PC 31:0

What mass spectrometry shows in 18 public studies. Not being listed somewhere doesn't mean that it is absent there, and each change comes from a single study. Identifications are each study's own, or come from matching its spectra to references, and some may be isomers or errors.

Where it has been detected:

  blood plasma (Homo sapiens)  6 studies
  blood serum (Homo sapiens)  2 studies
  liver (Mus musculus)  2 studies
  young adult (Caenorhabditis elegans)  1 study
  peripheral blood mononuclear cells (Homo sapiens)  1 study
  blood (Homo sapiens)  1 study
  neuroblastoma PDX-derived organoid cells (Homo sapiens)  1 study
  breast milk (Homo sapiens)  1 study
  gastrocnemius muscle (Mus musculus)  1 study
  heart (Mus musculus)  1 study
  alveolar macrophages (Mus musculus)  1 study
  ovary (Mytilus edulis)  1 study
  testis (Mytilus edulis)  1 study

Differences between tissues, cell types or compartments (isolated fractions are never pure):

  ovary vs testis [Mytilus edulis]: 4.6-fold higher (n=43)